== Ala-Asp ==

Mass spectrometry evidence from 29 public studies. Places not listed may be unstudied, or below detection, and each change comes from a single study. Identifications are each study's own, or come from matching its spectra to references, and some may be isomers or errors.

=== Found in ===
* feces (Mus musculus); 4 studies
* liver (Mus musculus); 4 studies
* feces (Homo sapiens); 2 studies
* cecal contents (Mus musculus); 2 studies
* cultured cells (Acidithiobacillus ferrooxidans); 1 study
* whole body (Anopheles coluzzii with Plasmodium falciparum); 1 study
* whole larva (Bombyx mori); 1 study
* jejunal contents (Bos taurus); 1 study
* antler tip mesenchyme (Cervus nippon); 1 study
* hindgut (Cyprinus carpio); 1 study
* hindgut (Cyprinus carpio with Aeromonas hydrophila); 1 study
* intestinal contents (Cyprinus carpio); 1 study
* seminal plasma (Gallus gallus); 1 study
* cultured cells (Komagataella phaffii); 1 study
* intestinal contents (Larimichthys crocea); 1 study
* anterior insular cortex (Macaca fascicularis); 1 study
* parietal cortex (Macaca fascicularis); 1 study
* primary visual cortex (Macaca fascicularis); 1 study
* feces (Manis javanica with Manis pentadactyla); 1 study
* feces (Mus musculus with Rhizopus microsporus); 1 study
* colon (Mus musculus); 1 study
* stomach (Mus musculus); 1 study
* colon contents (Mus musculus); 1 study
* gill (Penaeus vannamei); 1 study
* liver (Rattus norvegicus); 1 study
* colon (Rattus norvegicus); 1 study
* INS-1 cells (Rattus norvegicus); 1 study

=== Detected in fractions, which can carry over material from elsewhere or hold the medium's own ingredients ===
* cell suspension culture, soluble fraction (Arabidopsis thaliana); 1 study
* cultured cells, culture medium (Rhizopus microsporus); 1 study
* cultured cells, culture medium (Saccharomyces cerevisiae); 1 study
* cultured cells, culture medium (Saccharomyces cerevisiae with Weissella confusa); 1 study
* cultured cells, culture medium (Weissella confusa); 1 study